**PE 36:1**

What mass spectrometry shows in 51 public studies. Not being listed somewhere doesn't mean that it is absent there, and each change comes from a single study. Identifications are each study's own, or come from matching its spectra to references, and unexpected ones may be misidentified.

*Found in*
• liver (Mus musculus)	4 studies
• blood plasma (Homo sapiens)	3 studies
• heart (Mus musculus)	3 studies
• blood serum (Homo sapiens)	2 studies
• jejunal mucosa (Anas platyrhynchos)	1 study
• whole body (Anopheles coluzzii with Plasmodium falciparum)	1 study
• wing (Bombyx mori)	1 study
• young adult (Caenorhabditis elegans)	1 study
• adult (Caenorhabditis elegans)	1 study
• copepodite (Calanus helgolandicus with Calanus finmarchicus)	1 study
• lung (Canis lupus familiaris)	1 study
• lung (Canis lupus familiaris with Toxocara canis)	1 study
• larva (Danio rerio)	1 study
• liver (Eleutheronema tetradactylum)	1 study
• blood plasma (Gadus morhua)	1 study
• foreskin fibroblasts (Homo sapiens)	1 study
• MDA-MB-468 cells (Homo sapiens)	1 study
• skin (Homo sapiens)	1 study
• skeletal muscle (Homo sapiens)	1 study
• heart left ventricle (Homo sapiens)	1 study
• neuroblastoma PDX-derived organoid cells (Homo sapiens)	1 study
• saliva (Homo sapiens)	1 study
• urine (Homo sapiens)	1 study
• breast milk (Homo sapiens)	1 study
• colorectal cancer organoids (Homo sapiens)	1 study
• THP-1 macrophages (Homo sapiens)	1 study
• esophageal squamous cell carcinoma cells (Homo sapiens)	1 study
• brain organoids (Homo sapiens)	1 study
• OVCAR-8 cells (Homo sapiens)	1 study
• sperm (Mus musculus)	1 study
• gastrocnemius muscle (Mus musculus)	1 study
• C2C12 cells (Mus musculus)	1 study
• colon contents (Mus musculus)	1 study
• colon contents (Mus musculus with Toxoplasma gondii)	1 study
• inner ear (Mus musculus)	1 study
• brown adipose tissue (Mus musculus)	1 study
• cultured cells (Mycolicibacterium smegmatis)	1 study
• ovary (Mytilus edulis)	1 study
• testis (Mytilus edulis)	1 study
• longissimus dorsi muscle (Ovis aries)	1 study
• cultured cells (Saccharomyces cerevisiae)	1 study
• cultured cells (Schizosaccharomyces pombe)	1 study
• blood serum (Sus scrofa)	1 study
• bloodstream form (Trypanosoma brucei)	1 study

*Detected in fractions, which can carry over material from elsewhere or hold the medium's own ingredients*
• liver, microsomes (Gadus morhua)	1 study
• BV-2 cells, culture medium (Mus musculus)	1 study

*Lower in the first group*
• doxycycline-induced STAT3 knockdown vs uninduced, in human MDA-MB-231 breast cancer cells carrying a doxycycline-inducible STAT3 shRNA: 2.3-fold (n=3)

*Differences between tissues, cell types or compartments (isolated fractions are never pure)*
• ovary vs testis, in Mytilus edulis: 8.8-fold higher (n=43)